== Amino acid and related metabolites in cultured mouse eosinophils stimulated with IL-33 versus vehicle ==

Cultured mouse eosinophils were stimulated with interleukin-33 (IL-33) or given the DMSO vehicle. IL-33 is an epithelial alarmin that activates eosinophils through its receptor ST2 and drives type 2 allergic airway inflammation. A targeted panel of amino acids and related small molecules was then measured in the washed cells. The study links eosinophil activation to arginine metabolism through arginase 1, which converts arginine to ornithine.

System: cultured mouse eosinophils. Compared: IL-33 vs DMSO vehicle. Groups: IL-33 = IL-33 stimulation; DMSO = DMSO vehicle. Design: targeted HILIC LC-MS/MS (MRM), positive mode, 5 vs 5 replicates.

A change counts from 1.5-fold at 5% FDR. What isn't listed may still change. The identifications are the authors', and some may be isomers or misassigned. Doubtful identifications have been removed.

Of 30 compounds compared, 2 were higher and 2 lower in “IL-33” than in “DMSO”.

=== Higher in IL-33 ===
Cystine; 3.1-fold, 5/5 agree
Ornithine; 1.8-fold, 5/5 agree

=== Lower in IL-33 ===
Glycine; 1.5-fold, 5/5 agree
Glutamic acid; 1.5-fold, 5/5 agree

Ornithine, the product of arginase acting on arginine, is higher in IL-33-stimulated cells. Cystine shows the largest rise, while glycine and glutamate are modestly lower. Four of the 30 targeted metabolites passed the test.